Microcystis aeruginosa metabolites after methionine plus ferrous iron versus untreated cultures

Cultures of the cyanobacterium Microcystis aeruginosa received 5 µM methionine together with 10 µM ferrous iron for 48 hours and were compared with untreated cultures. Methionine is the precursor of S-adenosylmethionine, the cell's main methyl donor, and the study proposes that methyl-containing sulfur compounds and iron-promoted reactive oxygen species feed aerobic methane formation.

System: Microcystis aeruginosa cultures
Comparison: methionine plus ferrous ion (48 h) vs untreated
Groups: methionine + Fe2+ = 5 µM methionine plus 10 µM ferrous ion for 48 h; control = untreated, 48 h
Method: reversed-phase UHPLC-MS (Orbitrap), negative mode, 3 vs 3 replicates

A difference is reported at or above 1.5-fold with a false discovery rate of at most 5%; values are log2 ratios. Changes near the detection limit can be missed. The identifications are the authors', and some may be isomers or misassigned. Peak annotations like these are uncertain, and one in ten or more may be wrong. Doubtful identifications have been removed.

Of 66 compounds tested, 1 was higher and none lower in “methionine + Fe2+” than in “control”.

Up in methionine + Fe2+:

| compound | log2 ratio |
| --- | --- |
| S-Adenosylhomocysteine | +1.0 |

S-Adenosylhomocysteine, the product left when S-adenosylmethionine donates its methyl group, rises. Partial rises are also seen in cultures given methionine alone and in those given ferrous iron with or without hydrogen peroxide, so the change cannot be assigned to either addition alone.